== Glycerophospholipids detected by MALDI imaging in human MDA-MB-468 breast cancer cells ==

MDA-MB-468 is a human triple-negative breast cancer cell line with high levels of the EGF receptor, and epidermal growth factor (EGF) drives these cells through an epithelial-to-mesenchymal transition (EMT), in which they lose cell-cell adhesion and become more motile. The cells were grown directly on conductive glass slides, starved of serum, and then cultured with or without EGF for 72 hours. They were then briefly fixed, coated with a MALDI matrix and imaged by mass spectrometry in negative ion mode, so that lipids could be measured pixel by pixel across the cells. Lipids were identified from their accurate mass, which gives the head-group class and the total number of carbons and double bonds in the fatty acyl chains, but not the individual chains.

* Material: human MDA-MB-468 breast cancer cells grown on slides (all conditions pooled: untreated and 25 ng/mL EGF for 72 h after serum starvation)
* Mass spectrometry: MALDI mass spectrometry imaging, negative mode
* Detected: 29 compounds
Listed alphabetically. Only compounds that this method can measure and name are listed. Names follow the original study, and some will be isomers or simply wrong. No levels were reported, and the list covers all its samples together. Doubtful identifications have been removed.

* LPI 18:0
* PA 34:1
* PA 36:2
* PE 34:2
* PE 36:1
* PE 36:2
* PE 36:3
* PE 38:2
* PE 38:4
* PG 34:1
* PG 36:1
* PG 36:2
* PI 32:0
* PI 32:1
* PI 34:1
* PI 34:2
* PI 36:1
* PI 36:2
* PI 36:3
* PI 36:4
* PI 38:1
* PI 38:2
* PI 38:3
* PI 38:4
* PI 38:5
* PI O-34:1
* PS 34:1
* PS 36:1
* PS 36:2

Phosphatidylinositols make up nearly half of the list and cover a wide range of chain lengths and unsaturation, alongside several species of phosphatidylethanolamine, phosphatidylserine, phosphatidylglycerol and phosphatidic acid, plus one lysophosphatidylinositol. This mix reflects negative-mode MALDI, which favours anionic phospholipids and PE. All names are putative assignments from accurate mass alone and give only summed chain composition.